Title: N-p-Coumaroyltyramine

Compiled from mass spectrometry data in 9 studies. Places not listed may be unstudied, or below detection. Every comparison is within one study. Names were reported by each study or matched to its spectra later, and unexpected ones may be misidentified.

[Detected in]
- tuber (Dioscorea polystachya) | 1 study
- bud (Lycium barbarum) | 1 study
- leaf (Nicotiana benthamiana) | 1 study
- leaf (Nicotiana tabacum) | 1 study
- root (Nicotiana tabacum) | 1 study
- flower (Piper sarmentosum) | 1 study
- fruit (Piper sarmentosum) | 1 study
- root (Piper sarmentosum) | 1 study
- stem (Piper sarmentosum) | 1 study
- fruit (Solanum lycopersicum) | 1 study
- leaf (Solanum lycopersicum) | 1 study
- leaf (Zea mays) | 1 study

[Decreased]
- 35S::sp-GhJAZ24 transgenic vs wild type — leaves of Nicotiana benthamiana plants — 15-fold (n=6)
- 120 vs 90 days after planting — tubers of 'Tiegun' yam (Dioscorea polystachya) — 2.9-fold (n=6)
- 150 vs 90 days after planting — tubers of 'Tiegun' yam (Dioscorea polystachya) — 28-fold (n=6)
- 180 vs 90 days after planting — tubers of 'Tiegun' yam (Dioscorea polystachya) — 45-fold (n=6)